## Ile-Arg

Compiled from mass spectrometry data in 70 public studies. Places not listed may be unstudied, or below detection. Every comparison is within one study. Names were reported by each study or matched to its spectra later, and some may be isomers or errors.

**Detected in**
* feces (Mus musculus) [7 studies]
* cecal contents (Mus musculus) [6 studies]
* feces (Homo sapiens) [5 studies]
* colon contents (Mus musculus) [5 studies]
* saliva (Homo sapiens) [3 studies]
* intestinal contents (Larimichthys crocea) [2 studies]
* intestinal contents (Mus musculus) [2 studies]
* intestinal contents (Acrossocheilus fasciatus) [1 study]
* cultured cells (Aeromonas veronii) [1 study]
* cultured cells (Alexandrium pacificum) [1 study]
* hindgut (Apis mellifera) [1 study]
* abdomen (Apis mellifera) [1 study]
* liver (Aquarana catesbeiana) [1 study]
* leaf (Arabidopsis thaliana) [1 study]
* leaf (Arabidopsis thaliana with Pseudomonas syringae) [1 study]
* fruiting body (Auricularia heimuer) [1 study]
* coelomic fluid (Azumapecten farreri) [1 study]
* rumen fluid (Capra hircus) [1 study]
* seed (Chenopodium album) [1 study]
* seed (Chenopodium formosanum) [1 study]
* seed (Chenopodium quinoa) [1 study]
* cultured cells (Chlorella) [1 study]
* brain (Eleutheronema tetradactylum) [1 study]
* cecal contents (Gallus gallus) [1 study]
* jejunal contents (Gallus gallus) [1 study]
* leaf (Glycine max) [1 study]
* root (Glycine max) [1 study]
* seed (Glycine max) [1 study]
* stem (Glycine max) [1 study]
* cultured cells (Hannaella zeae) [1 study]
* myometrium (Homo sapiens) [1 study]
* Huh7 cells (Homo sapiens) [1 study]
* skin fibroblasts (Homo sapiens) [1 study]
* blood plasma (Homo sapiens) [1 study]
* intestinal contents (Micropterus salmoides) [1 study]
* cecal contents (Mus musculus with Clostridioides difficile) [1 study]
* tumor-associated macrophages (Mus musculus) [1 study]
* blood serum (Mus musculus) [1 study]
* feces (Mus musculus with Limosilactobacillus fermentum) [1 study]
* feces (Mus musculus with Saccharomyces boulardii) [1 study]
* intestine (Mus musculus) [1 study]
* gut contents (Mus musculus) [1 study]
* intestinal contents (Mus musculus with Escherichia coli) [1 study]
* longissimus dorsi muscle (Oryctolagus cuniculus) [1 study]
* feces (Ovis aries) [1 study]
* pod (Phaseolus vulgaris) [1 study]
* cultured cells (Pseudomonas aeruginosa) [1 study]
* cecal contents (Rattus norvegicus) [1 study]
* feces (Rattus norvegicus) [1 study]
* intestine (Seriola dumerili) [1 study]
* biceps femoris muscle (Sus scrofa) [1 study]
* fermented vegetable (microbial community with Brassica napus with Allium chrysanthum) [1 study]

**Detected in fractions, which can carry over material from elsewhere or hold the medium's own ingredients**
* cell suspension culture, soluble fraction (Arabidopsis thaliana) [1 study]
* cultured cells, culture medium (Enterococcus faecium) [1 study]
* leaf surface, surface exudates (Lactuca sativa with Escherichia coli) [1 study]
* cultured cells, culture medium (Saccharomyces cerevisiae) [1 study]
* cultured cells, extracellular vesicles (Shewanella oneidensis) [1 study]

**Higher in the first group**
* LPS+OVA airway inflammation vs PBS control, females — caecal contents of juvenile BALB/c mice — 3.2x (n=5)
* fermentation day 5 vs day 0 — Huang Suan fermented vegetable made from young rapeseed pods and Allium chrysanthum — 2.1x (n=3)
* fermentation day 10 vs day 0 — Huang Suan fermented vegetable made from young rapeseed pods and Allium chrysanthum — 2.7x (n=3)
* fermentation day 15 vs day 0 — Huang Suan fermented vegetable made from young rapeseed pods and Allium chrysanthum — 2.8x (n=3)
* fermentation day 20 vs day 0 — Huang Suan fermented vegetable made from young rapeseed pods and Allium chrysanthum — 2.8x (n=3)

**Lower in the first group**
* cerulein-induced acute pancreatitis vs untreated, intestinal Muc2 knockout — cecal contents of mice — 3.6x (n=6)
* intestinal Muc2 knockout vs wild type, both with cerulein-induced acute pancreatitis — cecal contents of mice — 1.8x (n=5)
* chronic restraint stress vs no stress — caecal contents of male rats — 2.3x (n=6)
* Sphingomonas paucimobilis-conditioned vs uninoculated LB medium — LB broth culture supernatant for Sphingomonas paucimobilis — quantified only in LB medium control (n=3)
* cefaclor exposure vs no antibiotic — feces of male C57BL/6J mice — 2.7x (n=10)